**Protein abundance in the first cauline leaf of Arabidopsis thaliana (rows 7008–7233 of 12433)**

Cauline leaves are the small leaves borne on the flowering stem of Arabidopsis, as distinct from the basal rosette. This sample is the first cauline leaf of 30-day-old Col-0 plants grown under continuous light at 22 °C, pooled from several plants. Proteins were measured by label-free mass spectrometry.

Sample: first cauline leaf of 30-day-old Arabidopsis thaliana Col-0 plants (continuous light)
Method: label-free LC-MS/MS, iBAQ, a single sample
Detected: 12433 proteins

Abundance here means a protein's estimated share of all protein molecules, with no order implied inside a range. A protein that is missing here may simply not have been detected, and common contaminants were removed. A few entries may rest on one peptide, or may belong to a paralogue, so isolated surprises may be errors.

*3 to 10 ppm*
gene	accession	protein
4CL2	Q9S725	4-coumarate--CoA ligase 2
AGD3	Q5W7F2	ADP-ribosylation factor GTPase-activating protein AGD3
ALA4	Q9LNQ4	Probable phospholipid-transporting ATPase 4
ALN	Q94AP0	Allantoinase
ALS3	Q9ZUT3	Protein ALUMINUM SENSITIVE 3
AO1	O23349	Primary amine oxidase 1
ARC3	Q6F6B5	Protein ACCUMULATION AND REPLICATION OF CHLOROPLASTS 3, chloroplastic
ARI7	Q84RR0	Probable E3 ubiquitin-protein ligase ARI7
ARP	P45951	DNA-(apurinic or apyrimidinic site) endonuclease, chloroplastic
At1g03370	Q9ZVT9	C2 and GRAM domain-containing protein At1g03370
At1g05960	AT1G05960	ARM repeat superfamily protein
At1g07970	AT1G07970	Cytochrome B561, amino-terminal protein
At1g11320	AT1G11320	GDSL esterase/lipase
At1g12500	Q9LDH3	Probable sugar phosphate/phosphate translocator At1g12500
At1g13730	AT1G13730	At1g13730
At1g13990	AT1G13990	AT4g27310/M4I22_120
At1g21000	AT1G21000	(thale cress) hypothetical protein
At1g24240	AT1G24240	At1g24240/F3I6_17
At1g30170	AT1G30170	(thale cress) hypothetical protein
At1g33470	AT1G33470	RNA-binding (RRM/RBD/RNP motifs) family protein
At1g44960	AT1G44960	SNARE associated Golgi protein family
At1g50920	Q9C6I8	Nucleolar GTP-binding protein 1
At1g54730	Q3ECP7	Sugar transporter ERD6-like 5
At1g56440	AT1G56440	TPR5
At1g60620	AT1G60620	DNA-directed RNA polymerases I and III subunit RPAC1
At1g67325	Q8GZ43	RanBP2-type zinc finger protein At1g67325
AT1G67510	AT1G67510	
At1g70190	AT1G70190	F20P5.9 protein
At1g70280	AT1G70280	NHL domain-containing protein
At1g71780	AT1G71780	WD repeat protein
At1g72410	AT1G72410	COP1-interacting protein-like protein
At1g76200	Q8LDK3	NADH dehydrogenase [ubiquinone] 1 beta subcomplex subunit 2
At1g76470	AT1G76470	NAD(P)-binding Rossmann-fold superfamily protein
At1g77260	Q94KE1	Probable methyltransferase PMT10
At2g03505	AT2G03505	At2g03505
At2g04340	AT2G04340	At2g04340
At2g16405	AT2G16405	At2g16405
At2g16595	AT2G16595	Translocon-associated protein subunit alpha
At2g16760	AT2G16760	Calcium-dependent phosphotriesterase superfamily protein
At2g16930	AT2G16930	50S ribosomal protein L27
At2g18850	AT2G18850	Uncharacterized protein At2g18850
At2g19400	AT2G19400	non-specific serine/threonine protein kinase
At2g24330	Q9ZQ34	Uncharacterized protein At2g24330
At2g39360	O80623	Probable receptor-like protein kinase At2g39360
At2g41120	AT2G41120	DUF309 domain-containing protein
At2g44260	AT2G44260	DUF946 family protein (DUF946)
At2g44820	AT2G44820	(thale cress) hypothetical protein
At2g44970	AT2G44970	Uncharacterized protein At2g44970
At3g01380	AT3G01380	GPI ethanolamine phosphate transferase 1
At3g05850	AT3G05850	(thale cress) hypothetical protein
At3g06270	Q7XJ53	Probable protein phosphatase 2C 35
At3g09350	AT3G09350	Fes1A
At3g09470	Q94AA1	UNC93-like protein 3
At3g11620	AT3G11620	Alpha/beta-Hydrolases superfamily protein
At3g13700	AT3G13700	RNA-binding (RRM/RBD/RNP motifs) family protein
At3g17380	AT3G17380	TRAF-like family protein
At3g18390	AT3G18390	EMB1865
At3g18900	AT3G18900	Ternary complex factor MIP1 leucine-zipper protein
At3g28540	Q9LH82	AAA-ATPase At3g28540
At3g44820	Q9FYC8	BTB/POZ domain-containing protein At3g44820
AT3G49990	AT3G49990	
At3g51980	AT3G51980	Nucleotide exchange factor Fes1 domain-containing protein
At3g55605	AT3G55605	At3g55605
At3g56120	Q93YU6	tRNA (guanine(37)-N(1))-methyltransferase 1
At3g58530	Q8LB33	F-box protein At3g58530
At3g62330	AT3G62330	Zinc knuckle (CCHC-type) family protein
At4g00231	AT4G00231	MEE50
AT4G02720	AT4G02720	
At4g03130	AT4G03130	BRCT domain-containing DNA repair protein
AT4G10030	AT4G10030	
At4g10280	AT4G10280	(thale cress) hypothetical protein
At4g24160	O22975	1-acylglycerol-3-phosphate O-acyltransferase
At4g31130	AT4G31130	(thale cress) hypothetical protein
At4g31570	AT4G31570	Nucleoporin
At4g33820	Q84WT5	Endo-1,4-beta-xylanase 5-like
At4g37660	AT4G37660	AT4g37660/F19F18_150
AT5G01430	AT5G01430	
At5g01710	AT5G01710	Methyltransferase
At5g11640	AT5G11640	Thioredoxin superfamily protein
AT5G16520	AT5G16520	
At5g16950	AT5G16950	Uncharacterized protein
AT5G17910	AT5G17910	
At5g19950	AT5G19950	Tudor domain protein (DUF1767)
At5g23510	AT5G23510	Uncharacterized protein
At5g25770	AT5G25770	Alpha/beta-Hydrolases superfamily protein
At5g27970	AT5G27970	ARM repeat superfamily protein
At5g41940	AT5G41940	Rab-GAP TBC domain-containing protein
At5g57610	AT5G57610	Protein kinase domain-containing protein
At5g58730	Q93Z01	Inositol 3-kinase
At5g59480	AT5G59480	Putative ripening-related protein-like
ATI1	O82775	ATG8-interacting protein 1
ATL48	Q7X843	RING-H2 finger protein ATL48
ATRPAC42	AT1G60850	
AUG3	Q0WQE7	AUGMIN subunit 3
BCAT7	Q9LPM8	Putative branched-chain-amino-acid aminotransferase 7
BLH3	Q9FWS9	BEL1-like homeodomain protein 3
CAMRLK	Q9FK63	Calmodulin-binding receptor kinase CaMRLK
CIPK8	Q9STV4	CBL-interacting serine/threonine-protein kinase 8
CNGC6	O82226	Probable cyclic nucleotide-gated ion channel 6
CP1	Q9FDX6	Calcium-binding protein CP1
CPK31	Q9S9V0	Calcium-dependent protein kinase 31
CPL1	Q5YDB6	RNA polymerase II C-terminal domain phosphatase-like 1
CYCT1-4	Q8GYM6	Cyclin-T1-4
CYP709B2	F4IK45	Cytochrome P450 709B2
CYP81K1	AT5G10610	
DSEL	O49523	Phospholipase A1-IIgamma
DWA2	Q6NPN9	WD repeat-containing protein DWA2
EIF3B-2	AT5G25780	
emb1129	AT1G49400	
ENAP1	Q8VZI9	Trihelix transcription factor ENAP1
EXL1	Q9C6E4	Protein EXORDIUM-like 1
EYA	O82162	Protein phosphatase EYA
FC1	P42043	Ferrochelatase-1, chloroplastic/mitochondrial
GCL1	Q9FJN7	LanC-like protein GCL1
GCP2	Q9C5H9	Gamma-tubulin complex component 2
GPX7	Q9SZ54	Putative glutathione peroxidase 7, chloroplastic
ICMEL1	Q8VYP9	Probable isoprenylcysteine alpha-carbonyl methylesterase ICMEL1
INVH	Q84JL5	Probable alkaline/neutral invertase A, chloroplastic
KAN1	Q93WJ9	Transcription repressor KAN1
KCS11	O48780	3-ketoacyl-CoA synthase 11
LBD1	Q9LQR0	LOB domain-containing protein 1
LECRK17	Q9LSS0	L-type lectin-domain containing receptor kinase I.7
LPXC5	AT1G25210	
LRK10L-2.5	F4HQ20	LEAF RUST 10 DISEASE-RESISTANCE LOCUS RECEPTOR-LIKE PROTEIN KINASE-like 2.5
MAD1	Q9LTY1	Mitotic spindle checkpoint protein MAD1
MED17	F4K460	Mediator of RNA polymerase II transcription subunit 17
MUR3	Q7XJ98	Xyloglucan galactosyltransferase MUR3
NAC052	Q9SQY0	NAC domain containing protein 52
NMNAT	F4K687	Nicotinamide/nicotinic acid mononucleotide adenylyltransferase
NPGR2	Q66GN3	Protein NPGR2
NPQ6	AT5G43050	
NUP93B	F4J284	Nuclear pore complex protein NUP93B
OFUT36	Q9FK30	O-fucosyltransferase 36
OFUT9	Q8H1E6	O-fucosyltransferase 9
OSCA2.4	F4I248	Hyperosmolality-gated Ca2+ permeable channel 2.4
PAH2	Q9FMN2	Phosphatidate phosphatase PAH2
PAL4	Q9SS45	Phenylalanine ammonia-lyase 4
PCRK1	Q9SF86	Serine/threonine-protein kinase PCRK1
PHL3	Q8LAJ7	Protein PHR1-LIKE 3
PIL1	Q8L5W8	Transcription factor PIL1
PIR	Q5S2C3	Protein PIR
PNC1	Q9MA90	Peroxisomal adenine nucleotide carrier 1
POSF21	Q04088	Probable transcription factor PosF21
PP2A10	Q9SY57	Protein PHLOEM PROTEIN 2-LIKE A10
PP2C64	Q5PNS9	Probable protein phosphatase 2C 64
PRT1	Q8LBL5	E3 ubiquitin-protein ligase PRT1
PTAC7	Q8VZV9	Protein PLASTID TRANSCRIPTIONALLY ACTIVE 7
PUB11	Q8GUG9	U-box domain-containing protein 11
PUB43	Q9SFX2	U-box domain-containing protein 43
PUB62	Q6DBN5	U-box domain-containing protein 62
RAD51	P94102	DNA repair protein RAD51 homolog 1
RDM4	Q8GYP3	RNA-directed DNA methylation 4
RIBF1	Q9FMW8	FAD synthetase 1, chloroplastic
RPL7D	Q9LHP1	Large ribosomal subunit protein uL30w
RRP44A	Q9SHL7	Exosome complex exonuclease RRP44 homolog A
RRP6L2	A9LLI7	Protein RRP6-like 2
SCYL2A	F4I313	SCY1-like protein 2 A
SK2	Q8GY88	Shikimate kinase 2, chloroplastic
SNL5	Q9XIE1	Paired amphipathic helix protein Sin3-like 5
SOBER1	Q84WK4	Carboxylesterase SOBER1
STKL1	Q8LG05	Transcription factor STKL1
TAF4B	F4K4L7	Transcription initiation factor TFIID subunit 4b
TAF6	Q9MAU3	Transcription initiation factor TFIID subunit 6
TBL10	Q9LDG2	Protein trichome birefringence-like 10
TBL14	Q0WPS0	Protein trichome birefringence-like 14
TCP10	O82277	Transcription factor TCP10
TFIIB2	Q9SS44	Transcription initiation factor IIB-2
THO7B	Q9M8T6	THO complex subunit 7B
TIM21	Q1G3L1	Probable mitochondrial import inner membrane translocase subunit TIM21
TRB1	Q8VWK4	Telomere repeat-binding factor 1
UGD1	Q9FZE1	UDP-glucose 6-dehydrogenase 1
UGT71D1	O82383	UDP-glycosyltransferase 71D1
WNK1	Q9CAV6	Serine/threonine-protein kinase WNK1
XYN1	A0A1P8AWH8	Endo-1,4-beta-xylanase 1

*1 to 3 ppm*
gene	accession	protein
At1g06050	AT1G06050	Protein ENHANCED DISEASE RESISTANCE 2 C-terminal domain-containing protein
At1g12930	AT1G12930	Exportin-1/Importin-beta-like domain-containing protein
At1g13190	AT1G13190	F3F19.21 protein
At1g22660	AT1G22660	Polynucleotide adenylyltransferase family protein
At1g27150	AT1G27150	T7N9.21
At1g27595	AT1G27595	Symplekin
At1g60590	AT1G60590	Pectin lyase-like superfamily protein
At1g62010	AT1G62010	Mitochondrial transcription termination factor family protein
At1g66180	AT1G66180	Peptidase A1 domain-containing protein
At1g71350	AT1G71350	At1g71350
At2g01070	AT2G01070	Lung seven transmembrane receptor family protein
At2g25730	AT2G25730	Zinc finger FYVE domain protein
At2g38680	AT2G38680	5'-nucleotidase
At2g44200	AT2G44200	At2g44200/F6E13.34
At3g27700	Q9LVX1	Zinc finger CCCH domain-containing protein 41
At3g54826	AT3G54826	DNL-type domain-containing protein
At3g58760	AT3G58760	Integrin-linked protein kinase family
At3g59630	AT3G59630	2-(3-amino-3-carboxypropyl)histidine synthase subunit 2
At4g01140	AT4G01140	At4g01140
AT4G14000	AT4G14000	
At5g02590	AT5G02590	Tetratricopeptide repeat (TPR)-like superfamily protein
At5g14990	AT5G14990	WPP domain associated protein
At5g16930	AT5G16930	AAA+ ATPase domain-containing protein
AT5G54100	AT5G54100	
ATG8F	Q8VYK7	Autophagy-related protein 8f
BET11	Q9M2J9	Bet1-like SNARE 1-1
CHER1	Q94AN2	Choline transporter protein 1
CYP714A2	Q6NKZ8	Cytochrome P450 714A2
DET2	Q38944	Steroid 5-alpha-reductase DET2
EER5	Q8GWE6	Enhanced ethylene response protein 5
LRK10L-1.3	Q8VYG0	LEAF RUST 10 DISEASE-RESISTANCE LOCUS RECEPTOR-LIKE PROTEIN KINASE-like 1.3
MAN2	Q7Y223	Mannan endo-1,4-beta-mannosidase 2
MNS5	Q9SXC9	Alpha-mannosidase I MNS5
MTP1	Q9ZT63	Metal tolerance protein 1
NBR1	Q9SB64	Protein NBR1 homolog
NIP6-1	Q9SAI4	Aquaporin NIP6-1
PDPK2	Q4V3C8	3-phosphoinositide-dependent protein kinase 2
PRA1A3	Q8W115	PRA1 family protein A3
PRA1F2	Q9C889	PRA1 family protein F2
PSD	Q7PC79	Exportin-T
RPL35D	Q9LZ41	Large ribosomal subunit protein uL29w
SPL1	Q9SMX9	Squamosa promoter-binding-like protein 1
SYP21	Q39233	Syntaxin-21
SYP42	Q9SWH4	Syntaxin-42
TAF5	Q6S7B0	Transcription initiation factor TFIID subunit 5
TAP46	Q8LDQ4	PP2A regulatory subunit TAP46
TIM8	Q9XGY4	Mitochondrial import inner membrane translocase subunit TIM8
TRZ3	Q8VYS2	tRNase Z TRZ3, mitochondrial
UGT73B2	Q94C57	UDP-glucosyl transferase 73B2
UGT73C6	Q9ZQ95	UDP-glycosyltransferase 73C6
VIR	F4J8G7	Protein virilizer homolog
WNK4	Q9LVL5	Probable serine/threonine-protein kinase WNK4